**N-Acetylglutamic acid (entries 1 to 242 of 484)**

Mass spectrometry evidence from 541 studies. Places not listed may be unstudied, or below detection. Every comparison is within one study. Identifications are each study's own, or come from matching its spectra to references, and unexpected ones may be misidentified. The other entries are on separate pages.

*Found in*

• feces (Mus musculus) — 52 studies
• feces (Homo sapiens) — 33 studies
• liver (Mus musculus) — 29 studies
• blood serum (Mus musculus) — 25 studies
• blood plasma (Homo sapiens) — 20 studies
• cecal contents (Mus musculus) — 13 studies
• blood plasma (Mus musculus) — 11 studies
• urine (Homo sapiens) — 10 studies
• blood serum (Homo sapiens) — 9 studies
• brain (Mus musculus) — 9 studies
• colon contents (Mus musculus) — 8 studies
• cecal contents (Gallus gallus) — 6 studies
• blood (Homo sapiens) — 6 studies
• blood serum (Rattus norvegicus) — 6 studies
• saliva (Homo sapiens) — 5 studies
• feces (Rattus norvegicus) — 5 studies
• rumen fluid (Bos taurus) — 4 studies
• hippocampus (Mus musculus) — 4 studies
• colon (Mus musculus) — 4 studies
• intestinal contents (Mus musculus) — 4 studies
• cecal contents (Rattus norvegicus) — 4 studies
• liver (Rattus norvegicus) — 4 studies
• head (Drosophila melanogaster) — 3 studies
• cultured cells (Escherichia coli) — 3 studies
• root (Glycine max) — 3 studies
• red blood cells (Homo sapiens) — 3 studies
• cerebral cortex (Mus musculus) — 3 studies
• cultured cells (Saccharomyces cerevisiae) — 3 studies
• cultured cells (Salmonella enterica) — 3 studies
• cultured cells (Staphylococcus aureus) — 3 studies
• blood serum (Sus scrofa) — 3 studies
• leaf (Arabidopsis thaliana) — 2 studies
• feces (Bos taurus) — 2 studies
• rectal contents (Bos taurus) — 2 studies
• milk (Bos taurus) — 2 studies
• cultured cells (Chlorella sp.) — 2 studies
• seed (Glycine max) — 2 studies
• HEK293 cells (Homo sapiens) — 2 studies
• AGS cells (Homo sapiens) — 2 studies
• colon (Homo sapiens) — 2 studies
• breast milk (Homo sapiens) — 2 studies
• THP-1 cells (Homo sapiens) — 2 studies
• cultured cells (Klebsiella pneumoniae) — 2 studies
• intestinal contents (Larimichthys crocea) — 2 studies
• cultured cells (Microcystis aeruginosa) — 2 studies
• lung (Mus musculus) — 2 studies
• testis (Mus musculus) — 2 studies
• placenta (Mus musculus) — 2 studies
• heart (Mus musculus) — 2 studies
• gastrocnemius muscle (Mus musculus) — 2 studies
• quadriceps muscle (Mus musculus) — 2 studies
• liver (Oncorhynchus mykiss) — 2 studies
• grain (Oryza sativa) — 2 studies
• blood plasma (Sus scrofa) — 2 studies
• feces (Sus scrofa) — 2 studies
• milk (Sus scrofa) — 2 studies
• mycelium (Verticillium dahliae) — 2 studies
• leaf (Vitis vinifera) — 2 studies
• cultured cells (Acidithiobacillus ferrooxidans) — 1 study
• intestinal contents (Acrossocheilus fasciatus) — 1 study
• salivary gland (Aedes aegypti) — 1 study
• leaf (Amaranthus caudatus) — 1 study
• seed (Amaranthus caudatus) — 1 study
• leaf (Amaranthus cruentus) — 1 study
• seed (Amaranthus cruentus) — 1 study
• leaf (Amaranthus hypochondriacus) — 1 study
• seed (Amaranthus hypochondriacus) — 1 study
• whole body (Anopheles coluzzii with Plasmodium falciparum) — 1 study
• hindgut (Apis mellifera) — 1 study
• abdomen (Apis mellifera) — 1 study
• hemolymph (Apis mellifera) — 1 study
• liver (Aquarana catesbeiana) — 1 study
• leaf (Arabidopsis thaliana with Botrytis cinerea) — 1 study
• whole plant (Arabidopsis thaliana) — 1 study
• leaf (Arabidopsis thaliana with Pseudomonas syringae) — 1 study
• mycelium (Aspergillus fumigatus) — 1 study
• fruiting body (Auricularia heimuer) — 1 study
• leaf (Avena sativa) — 1 study
• coelomic fluid (Azumapecten farreri) — 1 study
• cultured cells (Bacillus siamensis) — 1 study
• midgut (Bombyx mori) — 1 study
• whole organism (Bombyx mori) — 1 study
• whole larva (Bombyx mori) — 1 study
• liver (Bos grunniens) — 1 study
• rumen fluid (Bos grunniens) — 1 study
• milk (Bos grunniens) — 1 study
• blood serum (Bos taurus) — 1 study
• root (Brassica rapa) — 1 study
• milk (Bubalus bubalis) — 1 study
• milk (Camelus bactrianus) — 1 study
• cultured cells (Candidatus Fonsibacter ubiquis) — 1 study
• ovary (Canis lupus familiaris) — 1 study
• blood plasma (Canis lupus familiaris) — 1 study
• inflorescence (Cannabis sativa) — 1 study
• liver (Capra hircus) — 1 study
• rumen fluid (Capra hircus) — 1 study
• milk (Capra hircus) — 1 study
• feces (Capra hircus) — 1 study
• ovary (Capra hircus) — 1 study
• uterus (Capra hircus) — 1 study
• feces (Cervus elaphus) — 1 study
• antler tip mesenchyme (Cervus nippon) — 1 study
• cultured cells (Chaetoceros affinis) — 1 study
• cultured cells (Chlamydomonas reinhardtii) — 1 study
• cultured cells (Chlorella) — 1 study
• cultured cells (Chromochloris zofingiensis) — 1 study
• fruit pith (Citrus reticulata) — 1 study
• cultured cells (Comamonas testosteroni) — 1 study
• needle (Cryptomeria fortunei) — 1 study
• intestine (Ctenopharyngodon idella) — 1 study
• root (Cucurbita pepo) — 1 study
• intestinal contents (Cyprinus carpio) — 1 study
• larva (Danio rerio) — 1 study
• mycelium (Diaporthe nobilis with Bacillus velezensis) — 1 study
• tuber (Dioscorea polystachya) — 1 study
• whole body (Drosophila melanogaster) — 1 study
• brain (Eleutheronema tetradactylum) — 1 study
• biofilm (Enterococcus faecalis) — 1 study
• milk (Equus asinus) — 1 study
• milk (Equus caballus) — 1 study
• blood serum (Felis catus) — 1 study
• feces (Felis catus) — 1 study
• lung (Gallus gallus) — 1 study
• lung (Gallus gallus with Avian orthoavulavirus 1) — 1 study
• intestinal contents (Gallus gallus) — 1 study
• cecum (Gallus gallus) — 1 study
• jejunal contents (Gallus gallus) — 1 study
• feces (Gallus gallus) — 1 study
• liver (Gallus gallus) — 1 study
• subcutaneous adipose tissue (Gallus gallus domesticus) — 1 study
• tuber (Gastrodia elata with Heyndrickxia coagulans) — 1 study
• cultured cells (Gephyrocapsa oceanica) — 1 study
• leaf (Ginkgo biloba) — 1 study
• leaf (Glycine max) — 1 study
• stem (Glycine max) — 1 study
• cultured cells (Hannaella zeae) — 1 study
• cultured cells (Heterosigma akashiwo) — 1 study
• liver (Homo sapiens) — 1 study
• T47D cells (Homo sapiens) — 1 study
• HCCLM3 cells (Homo sapiens) — 1 study
• HAP1 cells (Homo sapiens) — 1 study
• colorectal tumor (Homo sapiens) — 1 study
• NCI-H2452 cells (Homo sapiens) — 1 study
• vaginal secretion (Homo sapiens) — 1 study
• seminal plasma (Homo sapiens) — 1 study
• HCT116 cells (Homo sapiens) — 1 study
• bronchoalveolar lavage fluid (Homo sapiens) — 1 study
• colostrum (Homo sapiens) — 1 study
• HEK293T cells (Homo sapiens) — 1 study
• SK-OV-3 cells (Homo sapiens) — 1 study
• monocytes (Homo sapiens) — 1 study
• skin fibroblasts (Homo sapiens) — 1 study
• A549 cells (Homo sapiens) — 1 study
• A549 cells (Homo sapiens with Alphainfluenzavirus influenzae) — 1 study
• glioma cells (Homo sapiens) — 1 study
• pluripotent stem cells (Homo sapiens) — 1 study
• definitive endoderm (Homo sapiens) — 1 study
• podocytes (Homo sapiens) — 1 study
• corneal epithelial cells (Homo sapiens) — 1 study
• corneal epithelial cells (Homo sapiens with Panax notoginseng) — 1 study
• A2780/DDP cells (Homo sapiens) — 1 study
• H1975 cells (Homo sapiens) — 1 study
• nasal lavage fluid (Homo sapiens) — 1 study
• sputum (Homo sapiens) — 1 study
• Ramos cells (Homo sapiens) — 1 study
• B cells (Homo sapiens) — 1 study
• B cells (Homo sapiens with Human gammaherpesvirus 4) — 1 study
• PC-3M cells (Homo sapiens) — 1 study
• ciPTEC cells (Homo sapiens) — 1 study
• skin (Homo sapiens) — 1 study
• patient-derived xenograft tumor (Homo sapiens with Mus musculus) — 1 study
• meconium (Homo sapiens) — 1 study
• leukocytes (Homo sapiens) — 1 study
• blood plasma (Homo sapiens with Trypanosoma brucei) — 1 study
• U-87 MG cells (Homo sapiens) — 1 study
• U-373MG cells (Homo sapiens) — 1 study
• uterine fluid (Homo sapiens) — 1 study
• SCC13 cells (Homo sapiens) — 1 study
• MDA-MB-231 cells (Homo sapiens) — 1 study
• ciPTEC-14.4 cells (Homo sapiens) — 1 study
• activated T cells (Homo sapiens) — 1 study
• milk (Homo sapiens) — 1 study
• glioblastoma xenograft (Homo sapiens with Mus musculus) — 1 study
• regulatory T cells (Homo sapiens) — 1 study
• ascending aorta (Homo sapiens) — 1 study
• colorectum (Homo sapiens) — 1 study
• OVCAR-8 cells (Homo sapiens) — 1 study
• 786-O cells (Homo sapiens) — 1 study
• pancreas (Homo sapiens) — 1 study
• Panc 10.05 cells (Homo sapiens) — 1 study
• ISE6 cells (Ixodes scapularis) — 1 study
• ISE6 cells (Ixodes scapularis with Anaplasma phagocytophilum) — 1 study
• ISE6 cells (Ixodes scapularis with Borrelia burgdorferi) — 1 study
• ISE6 cells (Ixodes scapularis with Rickettsia buchneri) — 1 study
• mycelium (Kitasatospora aureofaciens) — 1 study
• cultured cells (Komagataella phaffii) — 1 study
• fine root (Lathyrus pratensis) — 1 study
• leaf (Lotus corniculatus) — 1 study
• forewing (Lycorma delicatula) — 1 study
• anterior insular cortex (Macaca fascicularis) — 1 study
• parietal cortex (Macaca fascicularis) — 1 study
• primary visual cortex (Macaca fascicularis) — 1 study
• seed (Medicago truncatula) — 1 study
• cultured cells (Mesorhizobium metallidurans) — 1 study
• cultured cells (Micromonas pusilla) — 1 study
• intestinal contents (Micropterus salmoides) — 1 study
• bone marrow-derived dendritic cells (Mus musculus) — 1 study
• cecal contents (Mus musculus with Clostridioides difficile) — 1 study
• chondrocytes (Mus musculus) — 1 study
• duodenal contents (Mus musculus) — 1 study
• jejunal contents (Mus musculus) — 1 study
• ileal contents (Mus musculus) — 1 study
• feces (Mus musculus with Romboutsia ilealis) — 1 study
• brown adipocytes (Mus musculus) — 1 study
• blood (Mus musculus) — 1 study
• dorsal skin (Mus musculus) — 1 study
• feces (Mus musculus with Chlamydia muridarum) — 1 study
• C2C12 cells (Mus musculus) — 1 study
• RAW264.7 cells (Mus musculus) — 1 study
• femur (Mus musculus) — 1 study
• heart left ventricle (Mus musculus) — 1 study
• feces (Mus musculus with Rhizopus microsporus) — 1 study
• jejunum (Mus musculus) — 1 study
• medial prefrontal cortex (Mus musculus) — 1 study
• tumor-associated macrophages (Mus musculus) — 1 study
• frontal lobe (Mus musculus) — 1 study
• feces (Mus musculus with Limosilactobacillus fermentum) — 1 study
• 4T1 tumor (Mus musculus) — 1 study
• MSIE cells (Mus musculus) — 1 study
• MC3T3-E1 cells (Mus musculus) — 1 study
• intestine (Mus musculus) — 1 study
• liver tumor (Mus musculus) — 1 study
• subcutaneous adipose tissue (Mus musculus) — 1 study
• colonic contents (Mus musculus) — 1 study
• gut contents (Mus musculus) — 1 study
• intestinal contents (Mus musculus with Escherichia coli) — 1 study
• kidney (Mus musculus) — 1 study
• NIH-3T3 cells (Mus musculus) — 1 study
• small intestinal content (Mus musculus) — 1 study
• lens (Mus musculus) — 1 study
• epididymal white adipose tissue (Mus musculus) — 1 study
• skeletal muscle (Mus musculus) — 1 study